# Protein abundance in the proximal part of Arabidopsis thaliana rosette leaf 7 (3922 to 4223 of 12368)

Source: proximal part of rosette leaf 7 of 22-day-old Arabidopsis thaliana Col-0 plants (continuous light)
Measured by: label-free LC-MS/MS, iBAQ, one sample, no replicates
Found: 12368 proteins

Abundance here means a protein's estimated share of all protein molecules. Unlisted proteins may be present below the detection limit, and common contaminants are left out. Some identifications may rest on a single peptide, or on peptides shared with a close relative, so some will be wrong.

rank	symbol	accession	protein_name	share (ppm)
3922	LTP6	Q9LDB4	Non-specific lipid-transfer protein 6	16
3923	SH3P1	Q9C865	SH3 domain-containing protein 1	16
3924	TED6	Q8LBX7	Protein TRACHEARY ELEMENT DIFFERENTIATION-RELATED 6	16
3925	BGAL4	Q9SCV8	Beta-galactosidase 4	16
3926	NADP-ME4	Q9CA83	NADP-dependent malic enzyme 4, chloroplastic	16
3927	At2g38770	AT2G38770	Uncharacterized protein At2g38770	16
3928	UBC14	P42747	Ubiquitin-conjugating enzyme E2 14	16
3929	At4g37190	AT4G37190	Protein misato homolog 1	16
3930	SAP11	Q8VZ42	Zinc finger AN1 and C2H2 domain-containing stress-associated protein 11	16
3931	At5g18800	Q8LGE7	NADH dehydrogenase [ubiquinone] 1 alpha subcomplex subunit 8-B	16
3932	SPMS	Q94BN2	Spermine synthase	16
3933	At5g20660	AT5G20660	Zn-dependent exopeptidases superfamily protein	16
3934	EIF4E1	O23252	Eukaryotic translation initiation factor 4E-1	16
3935	BIG	Q9SRU2	Auxin transport protein BIG	16
3936	GNA1	Q9LFU9	Glucosamine 6-phosphate N-acetyltransferase	16
3937	At4g02860	AT4G02860	Uncharacterized protein At4g02860	16
3938	RAR1	Q9SE33	Cysteine and histidine-rich domain-containing protein RAR1	16
3939	DCL	Q9C642	Protein DCL homolog, chloroplastic	16
3940	PME51	Q9LXD9	Probable pectinesterase/pectinesterase inhibitor 51	16
3941	MDAR3	Q9SR59	Monodehydroascorbate reductase 3	16
3942	ERABP1	P33487	Auxin-binding protein 1	16
3943	RPN13	O48726	26S proteasome regulatory subunit RPN13	16
3944	CXE13	Q9SMM9	Probable carboxylesterase 13	16
3945	RBP47C	Q9SX79	Polyadenylate-binding protein RBP47C	16
3946	At1g80180	Q9SSC1	MAPK kinase substrate protein At1g80180	16
3947	At4g13710	Q944R1	Probable pectate lyase 15	16
3948	VPS53	Q0WQF4	Vacuolar protein sorting-associated protein 53 A	16
3949	At4g05150	AT4G05150	Uncharacterized protein AT4g05150	16
3950	PAT24	Q52T38	Protein S-acyltransferase 24	16
3951	STP1	P23586	Sugar transport protein 1	16
3952	At1g02080	AT1G02080	Uncharacterized protein At1g02080	16
3953	VPS39	Q8L5Y0	Vacuolar sorting protein 39	16
3954	ACH2	F4HU51	Acyl-CoA hydrolase 2	16
3955	At1g66250	Q9C7U5	Glucan endo-1,3-beta-glucosidase 2	16
3956	At3g03776	AT3G03776	Hydroxyproline-rich glycoprotein family protein	16
3957	AT5G17070	AT5G17070		16
3958	MCTP6	Q9SKA3	Multiple C2 domain and transmembrane region protein 6	16
3959	AT4G17140	AT4G17140		16
3960	NAGLU	Q9FNA3	Alpha-N-acetylglucosaminidase	16
3961	TPS1	Q9SYM4	Alpha,alpha-trehalose-phosphate synthase [UDP-forming] 1	16
3962	CSN1	P45432	COP9 signalosome complex subunit 1	16
3963	At3g60415	AT3G60415	Phosphoglycerate mutase family protein	16
3964	At4g13500	AT4G13500	At4g13500	16
3965	At5g19680	Q84WJ9	Protein phosphatase 1 regulatory inhibitor subunit PPP1R7 homolog	16
3966	ECT2	Q9LJE5	YTH domain-containing protein ECT2	16
3967	At5g02740	AT5G02740	Uncharacterized protein At5g02740	16
3968	PECT1	Q9ZVI9	Ethanolamine-phosphate cytidylyltransferase	16
3969	OEP24A	Q1H5C9	Outer envelope pore protein 24A, chloroplastic	16
3970	FBN5	Q5M755	Fibrillin-5, chloroplastic	16
3971	At1g18660	AT1G18660	(thale cress) hypothetical protein	16
3972	NIFU3	Q84RQ7	NifU-like protein 3, chloroplastic	16
3973	At1g21630	AT1G21630	Calcium-binding EF hand family protein	16
3974	WLIM2B	Q9M047	LIM domain-containing protein WLIM2b	16
3975	At1g18440	Q8GW64	Peptidyl-tRNA hydrolase, chloroplastic	16
3976	NAPRT2	Q84WV8	Nicotinate phosphoribosyltransferase 2	16
3977	REP	Q8LLD4	Rab escort protein 1	16
3978	At1g76020	AT1G76020	Thioredoxin-like fold domain-containing protein	16
3979	LHT1	Q9FKS8	Lysine histidine transporter 1	16
3980	At5g16940	AT5G16940	Carbon-sulfur lyase	16
3981	TS2	Q9SSP5	Threonine synthase 2, chloroplastic	16
3982	VHA-G2	O82629	V-type proton ATPase subunit G2	16
3983	At2g21860	AT2G21860	At2g21860/F7D8.18	16
3984	At2g36355	AT2G36355	RAB6-interacting golgin (DUF662)	16
3985	At3g48380	Q9STL8	Probable Ufm1-specific protease	16
3986	COQ3	O49354	Ubiquinone biosynthesis O-methyltransferase, mitochondrial	16
3987	DGD2	Q8W1S1	Digalactosyldiacylglycerol synthase 2, chloroplastic	16
3988	ALA1	P98204	Phospholipid-transporting ATPase 1	16
3989	ASN3	Q9LFU1	Asparagine synthetase [glutamine-hydrolyzing] 3	16
3990	KAS	Q8L3X9	3-oxoacyl-[acyl-carrier-protein] synthase, mitochondrial	16
3991	At1g73170	AT1G73170	P-loop containing nucleoside triphosphate hydrolases superfamily protein	16
3992	At1g33780	AT1G33780	Electron transporter, putative (DUF179)	16
3993	At5g18970	AT5G18970	(thale cress) hypothetical protein	16
3994	RPA2B	Q8LFJ8	Replication protein A 32 kDa subunit B	16
3995	VIP2	Q84WW3	Inositol hexakisphosphate and diphosphoinositol-pentakisphosphate kinase VIP2	16
3996	AT5G45500	AT5G45500		16
3997	At1g27350	AT1G27350	At1g27330	16
3998	AL3	Q9M2B4	PHD finger protein ALFIN-LIKE 3	16
3999	At1g03210	AT1G03210	Uncharacterized protein	16
4000	At3g25680	AT3G25680	SLH domain protein	16
4001	CYP86A2	O23066	Cytochrome P450 86A2	16
4002	NADK2	Q9C5W3	NAD kinase 2, chloroplastic	16
4003	At2g20280	Q9SK74	Zinc finger CCCH domain-containing protein 21	16
4004	DIT2-2	Q9FMF8	Dicarboxylate transporter 2.2, chloroplastic	16
4005	At5g28040	F4K5T4	Probable transcription factor At5g28040	16
4006	CYP71A22	Q9STL1	Cytochrome P450 71A22	16
4007	At5g65950	AT5G65950	Uncharacterized protein At5g65950	15
4008	At5g35180	AT5G35180	ENHANCED DISEASE RESISTANCE protein (DUF1336)	15
4009	SAE2	Q9SJT1	SUMO-activating enzyme subunit 2	15
4010	HSBP	Q8GW48	Heat shock factor-binding protein	15
4011	EXPA15	O80622	Expansin-A15	15
4012	At5g61240	AT5G61240	Cf-5 disease resistance protein-like	15
4013	AT5G02710	AT5G02710		15
4014	At1g03350	AT1G03350	BSD domain-containing protein	15
4015	ARL2	Q9ZPX1	ADP-ribosylation factor-like protein 2	15
4016	PATROL1	Q8RX56	Protein unc-13 homolog	15
4017	At2g21190	AT2G21190	ER lumen protein retaining receptor family protein	15
4018	AP3BA	Q9M2T1	AP3-complex subunit beta-A	15
4019	AT1G65540	AT1G65540		15
4020	CRWN1	F4HRT5	Protein CROWDED NUCLEI 1	15
4021	CESA1	O48946	Cellulose synthase A catalytic subunit 1 [UDP-forming]	15
4022	APR1	P92979	5'-adenylylsulfate reductase 1, chloroplastic	15
4023	PRA1D	P93829	PRA1 family protein D	15
4024	RH50	Q8GUG7	DEAD-box ATP-dependent RNA helicase 50	15
4025	RPS26A	P49206	Small ribosomal subunit protein eS26y	15
4026	AT3G15690	AT3G15690		15
4027	MBD11	Q9LW00	Methyl-CpG-binding domain-containing protein 11	15
4028	LPCAT1	F4IDU4	Lysophospholipid acyltransferase 1	15
4029	At4g32605	AT4G32605	AT4G32605 protein	15
4030	UGT79B2	Q9T080	UDP-glycosyltransferase 79B2	15
4031	At1g28580	Q9FXJ2	GDSL esterase/lipase At1g28580	15
4032	At5g57950	AT5G57950	PDZ domain-containing protein	15
4033	RFS6	Q8RX87	Probable galactinol--sucrose galactosyltransferase 6	15
4034	At4g33480	AT4G33480	At4g33480	15
4035	DAD1	Q39080	Dolichyl-diphosphooligosaccharide--protein glycosyltransferase subunit DAD1	15
4036	At3g03070	Q9M9M6	NADH dehydrogenase [ubiquinone] iron-sulfur protein 6, mitochondrial	15
4037	At5g48370	AT5G48370	HotDog ACOT-type domain-containing protein	15
4038	P4H1	Q9ZW86	Prolyl 4-hydroxylase 1	15
4039	VHA-E3	P0CAN7	V-type proton ATPase subunit E3	15
4040	RABA5C	P28187	Ras-related protein RABA5c	15
4041	At5g58640	AT5G58640	(thale cress) hypothetical protein	15
4042	SKIP	O80653	SNW/SKI-interacting protein	15
4043	SULTR1;2	Q9MAX3	Sulfate transporter 1.2	15
4044	RGTA1	Q8VYB7	Geranylgeranyl transferase type-2 subunit alpha 1	15
4045	S-RBP11	Q9FFZ6	Small RNA-binding protein 11, chloroplastic	15
4046	At4g10140	AT4G10140	(thale cress) hypothetical protein	15
4047	At3g63000	Q9LYC2	NPL4-like protein 1	15
4048	ZIP11	Q94EG9	Zinc transporter 11	15
4049	MOS11	Q9LZ08	Protein MODIFIER OF SNC1 11	15
4050	HMA1	Q9M3H5	Probable cadmium/zinc-transporting ATPase HMA1, chloroplastic	15
4051	RPH1	Q9ZU82	Protein RESISTANCE TO PHYTOPHTHORA 1, chloroplastic	15
4052	UBA2A	Q9LES2	UBP1-associated protein 2A	15
4053	U2AF35B	Q9FMY5	Splicing factor U2af small subunit B	15
4054	FIGL1	F4JEX5	ATPase family AAA domain-containing protein FIGL1	15
4055	LIF2	Q9ASP6	Heterogeneous nuclear ribonucleoprotein Q	15
4056	PDR2	Q9LT02	Probable manganese-transporting ATPase PDR2	15
4057	At1g09390	O80522	GDSL esterase/lipase At1g09390	15
4058	At5g11580	AT5G11580	Regulator of chromosome condensation (RCC1) family protein	15
4059	RAD52-1	Q9FVV7	DNA repair RAD52-like protein 1, mitochondrial	15
4060	UBP1A	Q9SYG4	Oligouridylate-binding protein 1A	15
4061	At3g52920	AT3G52920	Uncharacterized protein At3g52920	15
4062	OMR1	Q9ZSS6	Threonine dehydratase biosynthetic, chloroplastic	15
4063	AT2G40316	AT2G40316		15
4064	At4g31810	Q8RXN4	Small ribosomal subunit protein mS47	15
4065	RAD23A	Q84L32	Probable ubiquitin receptor RAD23a	15
4066	EMB506	Q9SQK3	Ankyrin repeat domain-containing protein EMB506, chloroplastic	15
4067	At1g72480	AT1G72480	Uncharacterized protein At1g72480	15
4068	At2g14880	AT2G14880	DM2 domain-containing protein	15
4069	At1g51730	AT1G51730	Ubiquitin-conjugating enzyme family protein	15
4070	At4g38930	AT4G38930	Ubiquitin fusion degradation UFD1 family protein	15
4071	SMU1	Q8W117	Suppressor of mec-8 and unc-52 protein homolog 1	15
4072	At4g39680	AT4G39680	SAP domain-containing protein	15
4073	At5g38840	AT5G38840	FHA domain-containing protein	15
4074	At5g09620	AT5G09620	Octicosapeptide/Phox/Bem1p family protein	15
4075	GLU2	Q9T0P4	Ferredoxin-dependent glutamate synthase 2, chloroplastic	15
4076	PMAT1	Q940Z5	Phenolic glucoside malonyltransferase 1	15
4077	PXN	O04200	Peroxisomal nicotinamide adenine dinucleotide carrier	15
4078	At1g12850	AT1G12850	At1g12850/F13K23_8	15
4079	PCMP-E47	Q9ZQ74	Pentatricopeptide repeat-containing protein At2g03380, mitochondrial	15
4080	FSD3	Q9FMX0	Superoxide dismutase [Fe] 3, chloroplastic	15
4081	AT1G33330	AT1G33330		15
4082	DF1	Q9C6K3	Trihelix transcription factor DF1	15
4083	SGR6	F4IP13	Protein SHOOT GRAVITROPISM 6	15
4084	At5g19050	AT5G19050	Uncharacterized protein	15
4085	At1g22850	AT1G22850	(thale cress) hypothetical protein	15
4086	ChiC	O81862	Class V chitinase	15
4087	SRF7	Q9LUL4	Protein STRUBBELIG-RECEPTOR FAMILY 7	15
4088	MAEA	Q9M2V9	Protein MAEA homolog	15
4089	At5g19230	Q8GUL8	Uncharacterized GPI-anchored protein At5g19230	15
4090	PGPS1	O80952	CDP-diacylglycerol--glycerol-3-phosphate 3-phosphatidyltransferase 1, chloroplastic/mitochondrial	15
4091	IPK2a	Q9LY23	Inositol polyphosphate multikinase alpha	15
4092	AT1G45688	AT1G45688		15
4093	TGD1	Q8L4R0	Protein TRIGALACTOSYLDIACYLGLYCEROL 1, chloroplastic	15
4094	CIPK25	Q8W1D5	CBL-interacting serine/threonine-protein kinase 25	15
4095	LUH	O48847	Transcriptional corepressor LEUNIG_HOMOLOG	15
4096	BGAL5	Q9MAJ7	Beta-galactosidase 5	15
4097	At4g22530	AT4G22530	S-adenosyl-L-methionine-dependent methyltransferases superfamily protein	15
4098	At1g29980	AT1G29980	Uncharacterized protein T1P2.9	15
4099	CYB	Q9FVU0	Transmembrane emp24 domain-containing protein p24delta4	15
4100	At4g20150	AT4G20150	Excitatory amino acid transporter	15
4101	RFNR2	Q9S9P8	Ferredoxin--NADP reductase, root isozyme 2, chloroplastic	15
4102	FREE1	Q9ASS2	Protein FREE1	15
4103	At5g38060	AT5G38060	Carboxypeptidase	15
4104	NUP58	Q8RWH9	Nuclear pore complex protein NUP58	15
4105	BHP	Q93Z30	Serine/threonine-protein kinase 12	15
4106	AUX1	Q96247	Auxin transporter protein 1	15
4107	ATMAP4K	AT1G53165		15
4108	PME1	Q43867	Pectinesterase 1	15
4109	MCD1	Q8GWA7	Protein MULTIPLE CHLOROPLAST DIVISION SITE 1	15
4110	At5g38640	AT5G38640	Translation initiation factor eIF2B subunit delta	15
4111	At3g62550	AT3G62550	Adenine nucleotide alpha hydrolases-like superfamily protein	15
4112	PFK4	Q9FKG3	ATP-dependent 6-phosphofructokinase 4, chloroplastic	15
4113	CSY3	Q9SJH7	Citrate synthase 3, peroxisomal	15
4114	FRO7	Q3KTM0	Ferric reduction oxidase 7, chloroplastic	15
4115	At2g18690	AT2G18690	Transmembrane protein	15
4116	TRX9	Q9C9Y6	Thioredoxin H9	15
4117	At1g69340	AT1G69340	(thale cress) hypothetical protein	15
4118	DHAPRD	Q9SCX9	Glycerol-3-phosphate dehydrogenase [NAD(+)] 1, chloroplastic	15
4119	At1g47640	AT1G47640	BOS complex subunit TMEM147	15
4120	PUX5	Q7Y175	Plant UBX domain-containing protein 5	15
4121	CYP96A15	Q9FVS9	Alkane hydroxylase MAH1	15
4122	CBSCBS2	Q9CAR3	SNF1-related protein kinase regulatory subunit gamma-1-like	15
4123	AT5G08580	AT5G08580		15
4124	TIM9	Q9XGX9	Mitochondrial import inner membrane translocase subunit TIM9	15
4125	At4g01037	A0MFS5	Protein WHAT'S THIS FACTOR 1 homolog, chloroplastic	15
4126	PAGR	Q9LIN9	Protein PECTIC ARABINOGALACTAN SYNTHESIS-RELATED	15
4127	ACA7	O64806	Putative calcium-transporting ATPase 7, plasma membrane-type	15
4128	FLA4	Q9SNC3	Fasciclin-like arabinogalactan protein 4	14
4129	SBT5.6	Q9FK76	Subtilisin-like protease SBT5.6	14
4130	At1g04290	AT1G04290	(thale cress) hypothetical protein	14
4131	SPT6	A8MS85	Transcription elongation factor SPT6 homolog	14
4132	RH53	Q9LUW5	DEAD-box ATP-dependent RNA helicase 53, mitochondrial	14
4133	PANK1	O80765	Pantothenate kinase 1	14
4134	At3g17670	AT3G17670	Uncharacterized protein	14
4135	At4g37820	AT4G37820	Transmembrane protein	14
4136	At5g56900	Q84WU9	Zinc finger CCCH domain-containing protein 64	14
4137	At2g39420	AT2G39420	Putative phospholipase	14
4138	At1g69250	AT1G69250	Uncharacterized protein	14
4139	TOM6	Q9XIA7	Mitochondrial import receptor subunit TOM6 homolog	14
4140	VPS36	Q9FF81	Vacuolar protein sorting-associated protein 36	14
4141	AGD7	O80925	ADP-ribosylation factor GTPase-activating protein AGD7	14
4142	XXT2	O22775	Xyloglucan 6-xylosyltransferase 2	14
4143	RABA4B	Q9SMQ6	Ras-related protein RABA4b	14
4144	At5g60460	AT5G60460	Protein transport protein Sec61 subunit beta	14
4145	TRM112B	Q9C9R3	Multifunctional methyltransferase subunit TRM112 homolog B	14
4146	At2g19780	AT2G19780	Cell wall hydroxyproline-rich glycoprotein	14
4147	ABCB2	Q8LPK2	ABC transporter B family member 2	14
4148	At4g13550	AT4G13550	Uncharacterized protein At4g13550	14
4149	ASB1	Q42565	Anthranilate synthase beta subunit 1, chloroplastic	14
4150	PHO1-H10	Q6R8G0	Phosphate transporter PHO1 homolog 10	14
4151	At2g01755	AT2G01755	DUF7734 domain-containing protein	14
4152	At3g18790	AT3G18790	(thale cress) hypothetical protein	14
4153	At5g49400	AT5G49400	(thale cress) hypothetical protein	14
4154	At1g04850	AT1G04850	UBA domain-containing protein	14
4155	At1g35340	AT1G35340	ATP-dependent protease La (LON) domain protein	14
4156	At3g28270	Q9LHD9	UPF0496 protein At3g28270	14
4157	PURU1	Q93YQ3	Formyltetrahydrofolate deformylase 1, mitochondrial	14
4158	FTSHI3	Q9M895	Probable inactive ATP-dependent zinc metalloprotease FTSHI 3, chloroplastic	14
4159	At5g10770	Q8S9J6	Aspartyl protease family protein At5g10770	14
4160	XTH32	Q9SJL9	Probable xyloglucan endotransglucosylase/hydrolase protein 32	14
4161	At2g20390	AT2G20390	Cytochrome oxidase complex assembly protein	14
4162	STY17	Q8RWL6	Serine/threonine-protein kinase STY17	14
4163	RPI1	Q9C998	Probable ribose-5-phosphate isomerase 1	14
4164	At3g57790	AT3G57790	Pectin lyase-like superfamily protein	14
4165	RPA2A	Q9ZQ19	Replication protein A 32 kDa subunit A	14
4166	At1g09160	O80492	Probable protein phosphatase 2C 5	14
4167	PIMT1	Q42539	Protein-L-isoaspartate O-methyltransferase 1	14
4168	ATJ15	Q9ZSY2	Chaperone protein dnaJ 15	14
4169	PCBER1	Q9T030	Phenylcoumaran benzylic ether reductase 1	14
4170	At3g05230	Q9MA96	Signal peptidase complex subunit 3A	14
4171	UGE4	Q9C7W7	UDP-glucose 4-epimerase 4	14
4172	CuAOgamma2	Q9M2B9	Amine oxidase [copper-containing] gamma 2	14
4173	At3g44190	AT3G44190	FAD/NAD(P)-binding oxidoreductase family protein	14
4174	GTL1	Q9C882	Trihelix transcription factor GTL1	14
4175	At3g15680	AT3G15680	At3g15680	14
4176	BAM1	Q9LIR6	Beta-amylase 1, chloroplastic	14
4177	PAM68	O49668	Protein PAM68, chloroplastic	14
4178	VPS35C	A8R7K9	Vacuolar protein sorting-associated protein 35C	14
4179	At1g15060	AT1G15060	Alpha/beta hydrolase family protein	14
4180	At2g35800	AT2G35800	EF-hand domain-containing protein	14
4181	SYP51	Q9SA23	Syntaxin-51	14
4182	DCI1	Q9FHR8	Delta(3,5)-Delta(2,4)-dienoyl-CoA isomerase, peroxisomal	14
4183	At1g07990	AT1G07990	Uncharacterized protein At1g07990	14
4184	At4g37210	AT4G37210	Tetratricopeptide SHNi-TPR domain-containing protein	14
4185	FACE1	Q8RX88	CAAX prenyl protease 1 homolog	14
4186	AIG2LD	A8MRP2	AIG2-like protein D	14
4187	WDL4	Q9SJ62	Protein WVD2-like 4	14
4188	CYP71B26	Q9LTL0	Cytochrome P450 71B26	14
4189	RS31	P92964	Serine/arginine-rich splicing factor RS31	14
4190	At4g13180	AT4G13180	Uncharacterized protein	14
4191	PRA1B4	O80915	PRA1 family protein B4	14
4192	At3g51050	AT3G51050	FG-GAP repeat-containing protein	14
4193	FLA12	Q8LEE9	Fasciclin-like arabinogalactan protein 12	14
4194	At3g07790	AT3G07790	(thale cress) hypothetical protein	14
4195	At1g78260	AT1G78260	RNA-binding (RRM/RBD/RNP motifs) family protein	14
4196	At3g47590	AT3G47590	Alpha/beta-Hydrolases superfamily protein	14
4197	GNTI	Q9XGM8	Alpha-1,3-mannosyl-glycoprotein 2-beta-N-acetylglucosaminyltransferase	14
4198	GATC	F4JV80	Glutamyl-tRNA(Gln) amidotransferase subunit C, chloroplastic/mitochondrial	14
4199	TOL3	Q9LPL6	TOM1-like protein 3	14
4200	BOLA2	Q9FIC3	Protein BOLA2	14
4201	RANGAP2	Q9M651	RAN GTPase-activating protein 2	14
4202	RPP1A	Q8LCW9	Large ribosomal subunit protein P1w	14
4203	At3g49140	Q0WMN5	Uncharacterized protein At3g49140	14
4204	GT-2	Q39117	Trihelix transcription factor GT-2	14
4205	NUP93A	O22224	Nuclear pore complex protein NUP93A	14
4206	At5g64130	AT5G64130	(thale cress) hypothetical protein	14
4207	RH26	Q9FNM7	DEAD-box ATP-dependent RNA helicase 26	14
4208	At4g25770	AT4G25770	(thale cress) hypothetical protein	14
4209	FXG1	Q9FXE5	Alpha-L-fucosidase 3	14
4210	RPL18AD	Q8L7K0	Large ribosomal subunit protein eL20w	14
4211	At5g42470	AT5G42470	BRISC and BRCA1-A complex member 2	14
4212	ABCF5	Q9LV93	ABC transporter F family member 5	14
4213	CCS1	Q9XIA4	Cytochrome c biogenesis protein CCS1, chloroplastic	14
4214	At1g04970	Q9MAU5	Putative BPI/LBP family protein At1g04970	14
4215	At2g38840	AT2G38840	Putative guanylate binding protein	14
4216	At5g61220	AT5G61220	(thale cress) hypothetical protein	14
4217	AHL14	A1L4X7	AT-hook motif nuclear-localized protein 14	14
4218	NAC026	F4HYV5	NAC domain-containing protein 26	14
4219	At2g01220	AT2G01220	Uncharacterized protein At2g01220	14
4220	SMG7	A9QM73	Nonsense-mediated mRNA decay factor SMG7	14
4221	At1g08530	AT1G08530	Chitinase-like protein	14
4222	At1g02020	AT1G02020	Nitroreductase family protein	14
4223	TFIIB1	P48512	Transcription initiation factor IIB-1	14